**Negative-mode metabolites in roots of untreated soybean (Glycine max) plants**

Roots of untreated control soybean plants, grown in pots alongside plants given salt stress and/or exogenous quercetin, were freeze-dried, extracted in aqueous methanol and profiled by reverse-phase LC-MS in negative ion mode. This mode favours acidic compounds such as organic acids, sugar phosphates, nucleotides and glycosylated flavonoids.

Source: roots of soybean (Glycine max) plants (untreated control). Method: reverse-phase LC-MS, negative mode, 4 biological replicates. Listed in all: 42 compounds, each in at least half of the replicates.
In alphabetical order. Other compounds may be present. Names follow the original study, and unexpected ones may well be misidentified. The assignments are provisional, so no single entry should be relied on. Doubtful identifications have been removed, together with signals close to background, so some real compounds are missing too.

* 2,7,4'-Trihydroxyisoflavanone
* 2-Isopropylmalic acid
* 2-Oxoglutaric acid
* 3-Oxo-2-(2-pentenyl)cyclopentaneoctanoic acid
* 9-HODE
* Abscisic acid
* ADP-glucose
* Ala-Gly
* AMP
* Arabinose
* Asparagine
* Azelaic acid
* Citric acid
* Dihydrokaempferol
* FMN
* Fructose 6-phosphate
* Galactinol
* Galactose 1-phosphate
* GDP
* Genistin
* Gluconic acid
* Glucuronic acid
* Gly-Phe
* Gly-Val
* Glycerol 3-phosphate
* Guanosine
* His-Gly
* Inositol
* Maackiain 3-O-glucoside-6''-O-malonate
* Medicarpin
* N-Acetylglutamic acid
* O-Acetylserine
* PG 16:0_18:1
* Pseudobaptigenin
* Quercetin 3-(6''-malonyl-glucoside)
* Ribulose 5-phosphate
* S-Lactoylglutathione
* Succinic acid
* Threonic acid
* UDP-glucose
* UDP-N-acetylglucosamine
* UMP

The list mixes central metabolism with legume-type specialised compounds. It includes TCA intermediates (citrate, succinate, 2-oxoglutarate), sugar phosphates and nucleotide sugars (UDP-glucose, ADP-glucose), the raffinose-pathway sugar galactinol, and legume isoflavonoids such as genistin, medicarpin, pseudobaptigenin and a malonylated maackiain glucoside.